# Blood metabolites of nude mice after topical resveratrol in hydrophilic ointment versus ointment alone

Resveratrol, a plant polyphenol, was mixed into a hydrophilic ointment at 1 mg and spread on the dorsal skin of nude mice. Control mice received the ointment alone. Whole blood was collected four hours later for LC-MS metabolite profiling. In the body resveratrol is conjugated to sulfates and glucuronides, and its double bond can be reduced to give dihydroresveratrol.

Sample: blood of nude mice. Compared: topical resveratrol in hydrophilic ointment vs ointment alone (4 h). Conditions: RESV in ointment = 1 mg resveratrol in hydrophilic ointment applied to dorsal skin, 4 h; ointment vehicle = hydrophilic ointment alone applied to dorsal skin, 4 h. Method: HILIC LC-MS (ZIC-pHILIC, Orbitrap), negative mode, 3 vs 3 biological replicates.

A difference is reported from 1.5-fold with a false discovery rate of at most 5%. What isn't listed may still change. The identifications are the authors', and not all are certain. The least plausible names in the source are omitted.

Of 70 compounds compared, 1 was higher and none lower in “RESV in ointment” than in “ointment vehicle”.

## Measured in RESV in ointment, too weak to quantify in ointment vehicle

| Molecule | Replicates detected |
| --- | --- |
| Dihydroresveratrol glucuronide | 3/3 |

Dihydroresveratrol glucuronide, a conjugate of the reduced form of resveratrol, was detected in the blood of treated mice and not in the controls.